**Levoglucosan**

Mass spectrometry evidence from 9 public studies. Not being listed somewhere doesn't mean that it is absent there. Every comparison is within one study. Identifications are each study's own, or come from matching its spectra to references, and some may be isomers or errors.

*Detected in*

- urine (Homo sapiens): 5 studies
- blood plasma (Homo sapiens): 3 studies
- grassland soil (microbial community): 1 study

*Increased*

- bare (plant exclusion) vs vegetated grassland, in topsoil (0–10 cm) from field plots of a grassland plant-exclusion experiment: 1.8× (n=7)